**Mannosamine**

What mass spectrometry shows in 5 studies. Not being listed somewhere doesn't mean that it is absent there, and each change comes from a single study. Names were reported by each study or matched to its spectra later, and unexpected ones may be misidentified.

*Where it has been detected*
  feces (Mus musculus); 2 studies
  blood serum (Mus musculus); 1 study
  blood plasma (Mus musculus); 1 study
  small intestinal content (Mus musculus); 1 study
  aortic valve (Oryctolagus cuniculus); 1 study